# Lipid changes in MMD-knockout versus control human OVCAR-8 ovarian carcinoma cells

MMD is a Golgi scaffold protein that binds the enzymes ACSL4 and MBOAT7, which act in sequence to activate arachidonic acid and attach it to phosphatidylinositol. Arachidonate-containing phospholipids are the main substrates of the lipid peroxidation that drives ferroptosis. Here an OVCAR-8 ovarian carcinoma clone lacking MMD, carrying an empty vector, was compared with cells carrying a non-targeting guide RNA. Whole-cell lipids were measured by reverse-phase LC-MS in positive mode.

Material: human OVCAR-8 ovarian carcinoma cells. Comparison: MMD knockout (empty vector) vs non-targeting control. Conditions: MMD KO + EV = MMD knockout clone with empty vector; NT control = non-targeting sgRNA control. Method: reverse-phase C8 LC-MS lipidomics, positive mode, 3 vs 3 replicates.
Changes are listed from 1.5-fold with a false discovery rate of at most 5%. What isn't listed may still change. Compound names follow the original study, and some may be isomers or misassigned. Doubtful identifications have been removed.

Of 161 compounds tested, 7 were higher and 16 lower in “MMD KO + EV” than in “NT control”.

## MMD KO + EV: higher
* DG 36:4 — 2.1-fold, q=1e-07
* DG 32:2 — 2-fold, q=1e-06
* DG 32:1 — 1.9-fold, q=4e-07
* TG 48:4 — 1.6-fold, q=0.0006
* DG 34:2 — 1.5-fold, q=1e-07
* DG 34:3 — 1.5-fold, q=2e-06
* CE 20:4 — 1.5-fold, q=6e-08

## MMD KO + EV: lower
* TG 56:1 — 3.4-fold, q=7e-07
* DG 38:4 — 2.9-fold, q=6e-08
* PI 38:4 — 2.5-fold, q=3e-08
* TG 55:2 — 2.2-fold, q=6e-08
* PE 38:4 — 2.2-fold, q=1e-08
* TG 56:2 — 2.1-fold, q=2e-08
* TG 54:1 — 1.9-fold, q=2e-08
* TG 56:3 — 1.8-fold, q=2e-08
* PC 38:4 — 1.8-fold, q=2e-08
* Cer 18:1;O2/16:0 — 1.8-fold, q=1e-07
* Cer 18:1;O2/22:0 — 1.8-fold, q=2e-07
* TG 54:2 — 1.7-fold, q=6e-08
* TG 55:3 — 1.7-fold, q=1e-07
* Cer 18:1;O2/24:0 — 1.6-fold, q=2e-07
* PE 38:6 — 1.5-fold, q=2e-07
* PE 36:4 — 1.5-fold, q=2e-07

Several 38:4 species, which usually carry arachidonate, are lower in the knockout: DG 38:4, PI 38:4, PE 38:4 and PC 38:4. Ceramides with 16:0, 22:0 and 24:0 chains and a group of triglycerides with few double bonds also fall, while some shorter diacylglycerols rise. The knockout is a single-cell clone compared with a bulk control population, and re-expressing MMD reverses only part of this pattern.